## PC O-39:6

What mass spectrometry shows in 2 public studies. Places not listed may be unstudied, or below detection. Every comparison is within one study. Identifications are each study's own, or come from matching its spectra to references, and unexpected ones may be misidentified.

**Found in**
- young adult (Caenorhabditis elegans)	1 study
- ovary (Mytilus edulis)	1 study
- testis (Mytilus edulis)	1 study